Vicenin III

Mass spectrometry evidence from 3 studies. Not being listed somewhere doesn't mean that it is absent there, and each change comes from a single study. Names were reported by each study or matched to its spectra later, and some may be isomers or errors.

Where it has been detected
• flower (Dendrobium officinale); 1 study
• leaf (Festuca rubra); 1 study
• leaf (Ranunculus acris); 1 study
• leaf (Trisetum flavescens); 1 study

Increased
• var. trengganuensis vs var. deltoidea, both from Kuala Terengganu, in leaves of Ficus deltoidea plants: 13-fold (n=6)
• divergent bilobata accession vs typical var. bilobata, both from Kuala Terengganu, in leaves of Ficus deltoidea plants: 410-fold (n=6)
• var. trengganuensis vs var. deltoidea, both from Batu Pahat, in leaves of Ficus deltoidea plants: 13-fold (n=5)

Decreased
• var. angustifolia vs var. deltoidea, both from Kuala Terengganu, in leaves of Ficus deltoidea plants: 15-fold (n=4)
• var. bilobata vs var. deltoidea, both from Kuala Terengganu, in leaves of Ficus deltoidea plants: 27-fold (n=6)
• var. angustifolia vs var. deltoidea, both from Batu Pahat, in leaves of Ficus deltoidea plants: 22-fold (n=6)

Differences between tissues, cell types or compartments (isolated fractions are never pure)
• leaf vs fine root, in Trisetum flavescens: 56-fold higher (n=28)